**Heme**

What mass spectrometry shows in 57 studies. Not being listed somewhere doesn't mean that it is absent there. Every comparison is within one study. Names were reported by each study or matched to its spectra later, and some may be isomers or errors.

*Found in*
blood plasma (Homo sapiens) — 11 studies
blood serum (Mus musculus) — 7 studies
liver (Mus musculus) — 5 studies
blood serum (Homo sapiens) — 3 studies
feces (Mus musculus) — 2 studies
cecal contents (Mus musculus) — 2 studies
gastrocnemius muscle (Mus musculus) — 2 studies
blood plasma (Mus musculus) — 2 studies
brain (Mus musculus) — 2 studies
seed (Amaranthus caudatus) — 1 study
seed (Amaranthus cruentus) — 1 study
seed (Amaranthus hypochondriacus) — 1 study
taproot (Beta vulgaris) — 1 study
cultured cells (Escherichia coli) — 1 study
saliva (Homo sapiens) — 1 study
diabetic foot ulcer (Homo sapiens with Staphylococcus aureus) — 1 study
bronchial epithelial lining fluid (Homo sapiens) — 1 study
Ramos cells (Homo sapiens) — 1 study
feces (Homo sapiens) — 1 study
skin (Homo sapiens) — 1 study
patient-derived xenograft tumor (Homo sapiens with Mus musculus) — 1 study
breast tumor (Homo sapiens) — 1 study
meconium (Homo sapiens) — 1 study
glioblastoma xenograft (Homo sapiens with Mus musculus) — 1 study
pancreas (Homo sapiens) — 1 study
Panc 10.05 cells (Homo sapiens) — 1 study
heart left ventricle (Mus musculus) — 1 study
colon (Mus musculus) — 1 study
MSIE cells (Mus musculus) — 1 study
lung (Mus musculus) — 1 study
lens (Mus musculus) — 1 study
epididymal white adipose tissue (Mus musculus) — 1 study
skeletal muscle (Mus musculus) — 1 study
visceral white adipose tissue (Mus musculus) — 1 study
embryonic stem cells (Mus musculus) — 1 study
prostate (Mus musculus) — 1 study
placenta (Mus musculus) — 1 study
fetal serum (Mus musculus) — 1 study
cerebral cortex (Mus musculus) — 1 study
quadriceps muscle (Mus musculus) — 1 study
striatum (Mus musculus) — 1 study
grain (Oryza sativa) — 1 study
cultured cells (Prochlorococcus marinus) — 1 study
blood serum (Sus scrofa) — 1 study
heart (Sus scrofa) — 1 study
cultured cells (Synechococcus sp.) — 1 study

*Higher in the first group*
transplant recipients at acute GvHD onset vs healthy sibling donors [EDTA blood plasma of adults]: 1.6× (n=12)
black rice varieties vs brown rice varieties [mature unmilled grains of Asian rice (Oryza sativa) varieties]: quantified only in black rice (n=4)
red rice varieties vs brown rice varieties [mature unmilled grains of Asian rice (Oryza sativa) varieties]: quantified only in red rice (n=4)
black rice varieties vs red rice varieties [mature unmilled grains of Asian rice (Oryza sativa) varieties]: 1.9× (n=24)
myocardial ischemia-reperfusion (infarct border zone) vs sham [left ventricular myocardium of male C57BL/6J mice]: 5.5× (n=8)
acute wound edge day 1 vs unwounded skin [skin biopsies from the lower leg of older human adults]: 12× (n=13)
acute wound edge day 7 vs unwounded skin [skin biopsies from the lower leg of older human adults]: 8.2× (n=13)

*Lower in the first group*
4 h time-restricted feeding (fasted overnight) vs ad libitum feeding (not fasted) [blood serum of 87-week-old female C57BL/6J mice]: 1.5× (n=7)
multiplex Hd2/Hd4/Hd5/GS3/GN1a/Sd1 mutant vs wild type [dehusked grain of Hassawi red rice (Oryza sativa)]: 1.8× (n=3)
2 mM butyrate (2 days) vs untreated [immortalized mouse small intestinal epithelial (MSIE) cells]: 2.6× (n=4)
high-fat diet vs control diet, both wild type [dorsolateral prostate lobes of 24-week-old FVB mice]: 1.6× (n=6)
Hi-MYC vs wild type, both on control diet [dorsolateral prostate lobes of 24-week-old FVB mice]: 2.9× (n=6)
Hi-MYC vs wild type, both on high-fat diet [dorsolateral prostate lobes of 24-week-old FVB mice]: 1.8× (n=6)